## Lipids detected in negative ion mode in ethanolic extracts of Microchloropsis gaditana biomass

Commercial dry biomass of the marine eustigmatophyte Microchloropsis gaditana (formerly Nannochloropsis gaditana) was disrupted by freeze-thaw cycles and ultrasound, freeze-dried and extracted with pressurised ethanol. The extract was profiled by reversed-phase liquid chromatography–tandem mass spectrometry in negative ion mode. This alga is known as a source of eicosapentaenoic acid (EPA, 20:5), and cross-class comparisons are semi-quantitative.

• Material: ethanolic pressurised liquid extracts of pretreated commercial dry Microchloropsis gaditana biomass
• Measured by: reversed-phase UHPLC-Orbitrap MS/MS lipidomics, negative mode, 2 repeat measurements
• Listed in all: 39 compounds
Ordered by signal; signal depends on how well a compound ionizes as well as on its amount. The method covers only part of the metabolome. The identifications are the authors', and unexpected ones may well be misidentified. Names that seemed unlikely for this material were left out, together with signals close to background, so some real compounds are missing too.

Rank,Name
1,SQDG 16:0_16:1
2,Palmitic acid
3,SQDG 14:0_16:0
4,SQDG 16:0_16:0
5,PG 16:0_20:5
6,SQDG 16:1_16:1
7,SQDG 14:0_16:1
8,PI 16:0_16:1
9,MGDG 16:0_20:5
10,MGDG 16:1_20:5
11,MGDG 16:0_16:1
12,FA 16:1
13,PC 16:0_16:1
14,SQDG 16:0_18:1
15,PC 16:0_18:1
16,MGDG 16:1_16:1
17,SQDG 16:0_18:2
18,PC 16:1_16:1
19,LPG 16:0
20,PG 16:0_16:1
21,PC 16:1_18:2
22,PI 16:0_18:1
23,LPG 16:1
24,PI 16:0_18:2
25,SQDG 16:0_18:0
26,PC 16:1_18:3
27,PC 16:1_20:5
28,PI 16:0_16:0
29,PC 16:0_16:2
30,PI 16:0_20:5
31,SQDG 16:1_18:3
32,PG 14:0_16:1
33,PG 16:1_16:1
34,PC 18:0_18:3
35,PC 18:1_18:2
36,Linolenic acid
37,Arachidic acid
38,PE 16:1_16:1
39,PG 14:0_16:0

Sulfoquinovosyl diacylglycerols built from 14:0, 16:0 and 16:1 chains lead the list, alongside palmitic acid. The 20:5 chain appears in phosphatidylglycerol, monogalactosyl diacylglycerol, phosphatidylcholine and phosphatidylinositol species. Replicates are repeat injections of extracts from a single commercial biomass lot.